## Stem phloem versus leaf metabolites in untreated Populus deltoides 'Shalinyang' poplar

Stem phloem and leaves were taken from untreated trees of the poplar cultivar 'Shalinyang' and compared. Extracts in aqueous methanol were profiled by untargeted reverse-phase LC-MS/MS in negative mode.

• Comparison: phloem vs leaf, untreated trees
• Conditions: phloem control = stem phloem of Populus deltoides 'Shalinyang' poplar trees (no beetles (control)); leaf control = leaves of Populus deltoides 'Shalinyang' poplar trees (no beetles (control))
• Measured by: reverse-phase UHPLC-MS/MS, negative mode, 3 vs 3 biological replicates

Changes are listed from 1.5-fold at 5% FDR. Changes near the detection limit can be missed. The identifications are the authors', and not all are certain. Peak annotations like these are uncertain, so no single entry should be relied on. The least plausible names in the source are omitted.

Of 48 compounds tested, 1 was higher and 6 lower in “phloem control” than in “leaf control”.

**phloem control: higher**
• 1-O-Feruloyl-beta-D-glucose | 3.2x, 3/3 agree, q=0.03

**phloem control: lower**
• 2-Isopropylmalic acid | 13x, 3/3 agree, q=0.003
• Traumatic acid | 11x, 3/3 agree, q=0.003
• 3-Dehydroshikimic acid | 10x, 3/3 agree, q=0.002
• Adenosine | 10x, 3/3 agree, q=0.01
• N-Acetylglutamic acid | 7.4x, 3/3 agree, q=0.02
• p-Coumaric acid 4-O-glucoside | 3.3x, 3/3 agree, q=0.01

Several compounds are lower in phloem than in leaves: traumatic acid, adenosine, the leucine-pathway intermediate 2-isopropylmalic acid, and the shikimate-pathway intermediate 3-dehydroshikimic acid. 1-O-Feruloyl-beta-D-glucose, a phenylpropanoid ester, is higher in phloem.